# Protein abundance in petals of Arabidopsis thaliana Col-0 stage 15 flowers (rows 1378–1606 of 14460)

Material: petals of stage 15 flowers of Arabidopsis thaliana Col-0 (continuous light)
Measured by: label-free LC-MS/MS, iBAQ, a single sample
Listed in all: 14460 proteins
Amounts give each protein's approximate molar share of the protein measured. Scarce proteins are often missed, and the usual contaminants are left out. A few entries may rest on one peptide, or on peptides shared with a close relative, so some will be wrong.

Carbamoyl phosphate synthase small chain, chloroplastic (CARA): 140 ppm; Glycolipid transfer protein 1 (GLTP1): 140 ppm; Glycolate oxidase 1 (GLO1): 140 ppm; Peptidyl-prolyl cis-trans isomerase FKBP16-3, chloroplastic (FKBP16-3): 140 ppm; Apoptosis inhibitory protein 5 (API5) (At2g34040): 140 ppm; Actin-11 (ACT11): 140 ppm; Peptidase C15, pyroglutamyl peptidase I-like protein (At1g56700): 140 ppm; Glutathione synthetase, chloroplastic (GSH2): 140 ppm; Pyrophosphate--fructose 6-phosphate 1-phosphotransferase subunit alpha 1 (PFP-ALPHA1): 140 ppm; ACT domain-containing protein ACR11 (ACR11): 140 ppm; Peptidyl-prolyl cis-trans isomerase (At1g26550): 140 ppm; Small ribosomal subunit protein eS19x (RPS19C): 140 ppm; Photosystem II stability/assembly factor HCF136, chloroplastic (HCF136): 140 ppm; PRA1 family protein B4 (PRA1B4): 140 ppm; Syntaxin-132 (SYP132): 140 ppm; Enoyl-CoA hydratase 2, peroxisomal (ECH2): 140 ppm; Bifunctional 3-dehydroquinate dehydratase/shikimate dehydrogenase, chloroplastic (EMB3004): 140 ppm; ATP sulfurylase 2 (APS2): 140 ppm; At2g46540/F11C10.23 (At2g46540): 140 ppm; ATPase 2, plasma membrane-type (AHA2): 140 ppm; Vesicle-associated membrane protein 711 (VAMP711): 140 ppm; L-ascorbate peroxidase S, chloroplastic/mitochondrial (APXS): 140 ppm; Large ribosomal subunit protein bL31c (RPL31): 140 ppm; Ornithine transcarbamylase, chloroplastic (OTC): 140 ppm; Glutathione S-transferase 3, mitochondrial (At1g65820): 140 ppm; AT3g27570/MMJ24_12 (At3g27570): 140 ppm; ATP-dependent 6-phosphofructokinase 5, chloroplastic (PFK5): 140 ppm.
Beta-galactosidase 13 (BGAL13): 140 ppm; GDSL esterase/lipase EXL6 (EXL6): 140 ppm; Multicopper oxidase LPR1 (LPR1): 140 ppm; Palmitoyl-protein thioesterase 1 (At3g60340): 140 ppm; Ricin B-like lectin EULS3 (EULS3): 140 ppm; 4-coumarate--CoA ligase-like 7 (4CLL7): 140 ppm; Probable mitochondrial saccharopine dehydrogenase-like oxidoreductase At5g39410 (At5g39410): 140 ppm; Trihelix transcription factor GT-2 (GT-2): 140 ppm; Enoyl reductase (ER) domain-containing protein (At4g21580): 140 ppm; Eukaryotic translation initiation factor 5A-3 (ELF5A-3): 140 ppm; Pollen Ole e 1 allergen and extensin family protein (At3g26960): 140 ppm; Peptide methionine sulfoxide reductase B2, chloroplastic (MSRB2): 140 ppm; Dolichyl-diphosphooligosaccharide--protein glycosyltransferase subunit 1A (OST1A): 140 ppm; Glucosidase 2 subunit beta (PSL4): 140 ppm; Elongation factor G, chloroplastic (CPEFG): 140 ppm; HON5: 140 ppm; 26S proteasome non-ATPase regulatory subunit 6 homolog (RPN7): 140 ppm; Small ribosomal subunit protein cS22 (PSRP2): 140 ppm; At2g31490 (At2g31490): 140 ppm; Probable mitochondrial-processing peptidase subunit alpha-2, chloroplastic/mitochondrial (MPPalpha2): 140 ppm; UDP-glucose 6-dehydrogenase 4 (UGD4): 140 ppm; Outer envelope pore protein 24B, chloroplastic (OEP24B): 140 ppm; Eukaryotic initiation factor 4A-2 (TIF4A-2): 140 ppm; Tapetal oleosin GRP-17 (GRP17): 140 ppm; Reticulon-like protein B4 (RTNLB4): 140 ppm; GDSL esterase/lipase At5g45960 (At5g45960): 140 ppm; Adenylosuccinate synthetase, chloroplastic (PURA): 140 ppm.
GDSL esterase/lipase At4g28780 (At4g28780): 140 ppm; UDP-glucose 4-epimerase 4 (UGE4): 140 ppm; Glycerophosphodiester phosphodiesterase GDPD5 (GDPD5): 140 ppm; Bifunctional aspartate aminotransferase and glutamate/aspartate-prephenate aminotransferase (PAT): 140 ppm; Glucan endo-1,3-beta-glucosidase 5 (At4g31140): 140 ppm; Restriction endonuclease, type II-like superfamily protein (At1g67660): 140 ppm; emb2734: 140 ppm; Beta-galactosidase 4 (BGAL4): 140 ppm; Signal peptidase complex subunit 2 (At2g39960): 140 ppm; (thale cress) hypothetical protein (At2g35605): 140 ppm; AT1G20225: 140 ppm; 6-phosphogluconolactonase 3, chloroplastic (PGL3): 140 ppm; Uncharacterized protein At3g12050 (At3g12050): 140 ppm; Thylakoid lumenal 29 kDa protein, chloroplastic (TL29): 140 ppm; Peptidyl-prolyl cis-trans isomerase CYP22 (CYP22): 140 ppm; Magnesium-chelatase subunit ChlI-1, chloroplastic (CHLI1): 140 ppm; Histone deacetylase HDT3 (HDT3): 140 ppm; 3-oxoacyl-[acyl-carrier-protein] synthase II, chloroplastic (KAS2): 140 ppm; AT4G23820: 140 ppm; Mitochondrial import receptor subunit TOM40-1 (TOM40-1): 140 ppm; Pyrroline-5-carboxylate reductase (PROC1): 130 ppm; Stearoyl-[acyl-carrier-protein] 9-desaturase 1, chloroplastic (S-ACP-DES1): 130 ppm; Syntaxin-22 (SYP22): 130 ppm; Ornithine aminotransferase, mitochondrial (DELTA-OAT): 130 ppm; Long chain acyl-CoA synthetase 8 (LACS8): 130 ppm; Acyl-coenzyme A oxidase 2, peroxisomal (ACX2): 130 ppm; Ferritin-3, chloroplastic (FER3): 130 ppm.
Large ribosomal subunit protein uL16c (rpl16): 130 ppm; Protein MANNAN SYNTHESIS-RELATED 1 (MSR1): 130 ppm; V-type proton ATPase subunit G2 (VHA-G2): 130 ppm; Alpha carbonic anhydrase 3 (ACA3): 130 ppm; Protein TOPLESS (TPL): 130 ppm; At5g02050 (At5g02050): 130 ppm; Ferredoxin--NADP reductase, root isozyme 1, chloroplastic (RFNR1): 130 ppm; Fe2OG dioxygenase domain-containing protein (At1g35190): 130 ppm; Eukaryotic translation initiation factor 3 subunit like protein (At3g11400): 130 ppm; Calcium-transporting ATPase 1, endoplasmic reticulum-type (ECA1): 130 ppm; Tubulin beta-9 chain (TUBB9): 130 ppm; ATP synthase protein MI25 (ATP4): 130 ppm; Serine carboxypeptidase-like 26 (SCPL26): 130 ppm; Phospholipid hydroperoxide glutathione peroxidase 1, chloroplastic (GPX1): 130 ppm; AT4G16060: 130 ppm; Uracil phosphoribosyltransferase, chloroplastic (UPP): 130 ppm; THO complex subunit 4A (ALY1): 130 ppm; ABC transporter C family member 14 (ABCC14): 130 ppm; Acyl-CoA-binding domain-containing protein 4 (ACBP4): 130 ppm; Dihydrolipoyllysine-residue acetyltransferase component 1 of pyruvate dehydrogenase complex, mitochondrial (LTA3): 130 ppm; Probable peroxygenase 7 (PXG7): 130 ppm; Alcohol dehydrogenase-like 3 (At1g32780): 130 ppm; Probable alpha,alpha-trehalose-phosphate synthase [UDP-forming] 7 (TPS7): 130 ppm; Vacuolar protein sorting-associated protein 53 A (VPS53): 130 ppm; NAP1-related protein 1 (NRP1): 130 ppm; Chloroplast stem-loop binding protein of 41 kDa b, chloroplastic (CSP41B): 130 ppm; At1g77670 (At1g77670): 130 ppm.
Acyl carrier protein 4, chloroplastic (ACP4): 130 ppm; Large ribosomal subunit protein uL18y (RPL5B): 130 ppm; Ubiquitin carboxyl-terminal hydrolase 14 (UBP14): 130 ppm; Small ribosomal subunit protein eS12z (RPS12A): 130 ppm; Glycine-rich RNA-binding protein RZ1A (RZ1A): 130 ppm; UDP-glycosyltransferase 75D1 (UGT75D1): 130 ppm; glucose-6-phosphate 1-epimerase (At5g66530): 130 ppm; Isoleucine--tRNA ligase, cytoplasmic (At4g10320): 130 ppm; Oxysterol-binding protein-related protein 3C (ORP3C): 130 ppm; Thioredoxin H5 (TRX5): 130 ppm; AT5G41970: 130 ppm; Hsp70-Hsp90 organizing protein 1 (HOP1): 130 ppm; NAD(P)-binding domain-containing protein (At5g10730): 130 ppm; Probable methyltransferase PMT8 (At1g04430): 130 ppm; Protein THYLAKOID FORMATION 1, chloroplastic (THF1): 130 ppm; 3-deoxy-manno-octulosonate cytidylyltransferase, mitochondrial (KDSB): 130 ppm; AIG2-like protein B (AIG2LB): 130 ppm; Serine carboxypeptidase-like 29 (SCPL29): 130 ppm; Protein SRC2 homolog (SRC2): 130 ppm; Malate dehydrogenase 2, cytoplasmic (MDH2): 130 ppm; Beta-glucosidase 40 (BGLU40): 130 ppm; Signal recognition particle receptor subunit beta (At2g18770): 130 ppm; Protein disulfide isomerase-like 1-6 (PDIL1-6): 130 ppm; Phosphoenolpyruvate/phosphate translocator 1, chloroplastic (PPT1): 130 ppm; Succinate dehydrogenase assembly factor 4, mitochondrial (At5g67490): 130 ppm; Glycine dehydrogenase (decarboxylating) 2, mitochondrial (GLDP2): 130 ppm; Uncharacterized protein At3g47070 (At3g47070): 130 ppm.
Cysteine synthase, mitochondrial (OASC): 130 ppm; Magnesium-chelatase subunit ChlD, chloroplastic (CHLD): 130 ppm; Mitochondrial pyruvate carrier 4 (MPC4): 130 ppm; 3-isopropylmalate dehydratase small subunit 3 (SSU3): 130 ppm; AT5G59613: 130 ppm; Gibberellin-regulated protein 7 (GASA7): 130 ppm; 14-3-3-like protein GF14 iota (GRF12): 130 ppm; Elongation factor 1-delta 2 (At2g18110): 130 ppm; 10 kDa chaperonin 2, chloroplastic (CPN10-2): 130 ppm; LIM domain-containing protein WLIM1 (WLIM1): 130 ppm; NADH dehydrogenase [ubiquinone] iron-sulfur protein 8-A, mitochondrial (At1g79010): 130 ppm; Glucose-methanol-choline oxidoreductase N-terminal domain-containing protein (At3g56060): 130 ppm; Probable pectinesterase 48 (PME48): 130 ppm; Outer envelope pore protein 16-1, chloroplastic (OEP161): 130 ppm; Reticulon-like protein B3 (RTNLB3): 130 ppm; Glycerate dehydrogenase HPR, peroxisomal (HPR): 130 ppm; AT1G15140: 130 ppm; Serine/threonine-protein kinase VIK (VIK): 130 ppm; AT2G34250 protein (At2g34250): 130 ppm; Costars family protein At4g33640 (At4g33640): 130 ppm; Protein FATTY ACID EXPORT 3, chloroplastic (FAX3): 130 ppm; Protein TIC 55, chloroplastic (TIC55): 130 ppm; Prohibitin-6, mitochondrial (PHB6): 130 ppm; UspA domain-containing protein (At1g11360): 130 ppm; RNA-binding protein CP29B, chloroplastic (CP29B): 130 ppm; NAD(P)-linked oxidoreductase superfamily protein (At2g21250): 130 ppm; Protein KINESIN LIGHT CHAIN-RELATED 1 (KLCR1): 130 ppm.
SAP130A: 130 ppm; Exopolygalacturonase clone GBGE184 (PGA3): 130 ppm; GRR1-like protein 1 (GRH1): 130 ppm; Monodehydroascorbate reductase, chloroplastic/mitochondrial (MDAR5): 130 ppm; Alpha-soluble NSF attachment protein 2 (ASNAP2): 130 ppm; Peptide methionine sulfoxide reductase A4, chloroplastic (MSR4): 130 ppm; 3-ketoacyl-CoA synthase 10 (FDH): 130 ppm; Methylthioribose-1-phosphate isomerase (At2g05830): 130 ppm; Phenylalanine--tRNA ligase alpha subunit, cytoplasmic (At4g39280): 130 ppm; AT2G24420 protein (At2g24420): 130 ppm; Small ribosomal subunit protein uS4c (rps4): 120 ppm; Chlorophyll a-b binding protein 4, chloroplastic (LHCA4): 120 ppm; Acyltransferase GLAUCE (GLC): 120 ppm; Chaperone protein ClpB3, chloroplastic (CLPB3): 120 ppm; Heat shock protein 90-6, mitochondrial (HSP90-6): 120 ppm; Berberine bridge enzyme-like 2 (At1g11770): 120 ppm; Protein HOTHEAD (HTH): 120 ppm; Bifunctional D-cysteine desulfhydrase/1-aminocyclopropane-1-carboxylate deaminase, mitochondrial (DCD): 120 ppm; Nucleosome assembly protein 1;1 (NAP1;1): 120 ppm; Very-long-chain aldehyde decarbonylase CER1 (CER1): 120 ppm; Protein MEMO1 (At2g25280): 120 ppm; AT3G47800: 120 ppm; Protease Do-like 1, chloroplastic (DEGP1): 120 ppm; Protein ROOT HAIR DEFECTIVE 3 (RHD3): 120 ppm; Transmembrane protein (At3g07460): 120 ppm; soluble epoxide hydrolase (At4g02340): 120 ppm; Inhibitor I9 domain-containing protein (At1g71950): 120 ppm.
Expressed protein (At2g03510): 120 ppm; Ferredoxin--NADP reductase, leaf isozyme 2, chloroplastic (LFNR2): 120 ppm; Coatomer subunit alpha-2 (At2g21390): 120 ppm; (thale cress) hypothetical protein (At1g78150): 120 ppm; Uncharacterized protein At1g08160 (At1g08160): 120 ppm; Allene oxide cyclase 2, chloroplastic (AOC2): 120 ppm; Beta carbonic anhydrase 3 (BCA3): 120 ppm; Ubiquitin-conjugating enzyme E2 30 (UBC30): 120 ppm; Flowering locus K homology domain (FLK): 120 ppm; 4-hydroxy-3-methylbut-2-en-1-yl diphosphate synthase (ferredoxin), chloroplastic (ISPG): 120 ppm; Heat shock 70 kDa protein 2 (HSP70-2): 120 ppm; Histone H2B.10 (At5g22880): 120 ppm; COP9 signalosome complex subunit 5a (CSN5A): 120 ppm; N-terminal acetyltransferase A complex auxiliary subunit NAA15 (NAA15): 120 ppm; Inositol-phosphate phosphatase (VTC4): 120 ppm; Peptidyl-prolyl cis-trans isomerase CYP38, chloroplastic (CYP38): 120 ppm; Probable protein phosphatase 2C 76 (At5g53140): 120 ppm; Probable glutamyl endopeptidase, chloroplastic (GEP): 120 ppm; Actin-4 (ACT4): 120 ppm; Serine--glyoxylate aminotransferase (AGT1): 120 ppm; At2g45180 (At2g45180): 120 ppm; Ras-related protein RABG3a (RABG3A): 120 ppm; Red chlorophyll catabolite reductase, chloroplastic (RCCR): 120 ppm; glucose-6-phosphate 1-epimerase (At5g57330): 120 ppm; Membrane steroid-binding protein 2 (MSBP2): 120 ppm; Small ribosomal subunit protein uS11c (rps11): 120 ppm; Large ribosomal subunit protein uL3c (RPL3A): 120 ppm.
AT4G38040 protein (At4g38040): 120 ppm; HXXXD-type acyl-transferase family protein (At5g02890): 120 ppm; K Homology domain-containing protein (At2g25970): 120 ppm; Protein RETICULATA-RELATED 4, chloroplastic (RER4): 120 ppm; Probable transcription factor At5g28040 (At5g28040): 120 ppm; Insulin-degrading enzyme-like 1, peroxisomal (PXM16): 120 ppm; (thale cress) hypothetical protein (At1g23440): 120 ppm; Transmembrane 9 superfamily member 7 (TMN7): 120 ppm; Band 7 domain-containing protein (At4g27585): 120 ppm; KDEL-tailed cysteine endopeptidase CEP2 (CEP2): 120 ppm; 3-dehydroquinate synthase, chloroplastic (DHQS): 120 ppm; Alpha-galactosidase 1 (AGAL1): 120 ppm; PRA1 family protein B1 (PRA1B1): 120 ppm.